Sterol lipids in the medulla oblongata of 6-week-old female C57BL/6J mice

Medulla oblongata, the hindbrain region joining the brain to the spinal cord and rich in myelinated tracts, was taken from young adult female mice. Total sterols were measured after alkaline hydrolysis and picolinyl derivatization using ion mobility-enabled LC-MS/MS. Myelin is the main cholesterol reservoir of the brain.

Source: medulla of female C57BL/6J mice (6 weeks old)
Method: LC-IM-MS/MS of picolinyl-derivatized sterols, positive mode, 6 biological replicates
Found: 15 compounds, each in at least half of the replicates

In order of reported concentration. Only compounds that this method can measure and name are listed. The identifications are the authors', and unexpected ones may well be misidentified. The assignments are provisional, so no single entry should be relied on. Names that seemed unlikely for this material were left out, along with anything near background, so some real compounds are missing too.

Cholesterol; Zymosterol; Desmosterol; 7-Dehydrocholesterol; Cholestanol; Campesterol; beta-Sitosterol; 5,6alpha-Epoxycholesterol; 24,25-Dihydrolanosterol; Lanosterol; Pregnenolone; 24S,25-Epoxycholesterol; 7alpha-Hydroxycholesterol; 4beta-Hydroxycholesterol; Cholesterol beta-epoxide.

Oxysterols such as 7alpha-hydroxycholesterol and 4beta-hydroxycholesterol are present only in trace amounts.